== Effect of vitamin B12 limitation on amino acids and methionine-cycle metabolites in Navicula pelliculosa under low light ==

Navicula (Fistulifera) pelliculosa CCMP 543, a diatom that can grow without cobalamin because it has a B12-independent methionine synthase, was cultured under low light with limiting or replete vitamin B12. Exponential-phase cells were filtered and polar metabolites were measured by positive-mode HILIC mass spectrometry. In the methionine cycle, S-adenosylmethionine donates methyl groups and becomes S-adenosylhomocysteine, which is recycled to homocysteine and then remethylated to methionine.

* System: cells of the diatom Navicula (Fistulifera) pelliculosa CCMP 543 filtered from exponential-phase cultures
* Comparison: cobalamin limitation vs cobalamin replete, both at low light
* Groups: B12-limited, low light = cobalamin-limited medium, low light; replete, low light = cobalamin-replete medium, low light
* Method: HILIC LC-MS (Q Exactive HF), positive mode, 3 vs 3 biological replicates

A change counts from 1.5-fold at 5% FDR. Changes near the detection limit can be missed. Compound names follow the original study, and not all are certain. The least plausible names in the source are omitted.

Of 14 compounds tested, 5 were higher and none lower in “B12-limited, low light” than in “replete, low light”.

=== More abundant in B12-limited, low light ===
{"name": "S-Adenosylhomocysteine", "fold_change": "4.1×", "same_direction_in": "3/3", "q": 0.04}
{"name": "Histidine", "fold_change": "2.2×", "same_direction_in": "3/3", "q": 0.05}
{"name": "Glutamic acid", "fold_change": "2.1×", "same_direction_in": "3/3", "q": 0.04}
{"name": "Asparagine", "fold_change": "2×", "same_direction_in": "3/3", "q": 0.04}
{"name": "Ornithine", "fold_change": "1.7×", "same_direction_in": "3/3", "q": 0.05}

S-adenosylhomocysteine shows the largest increase under B12 limitation, which points to a change in the methionine cycle. Several free amino acids, including histidine, glutamate, asparagine and ornithine, also rise.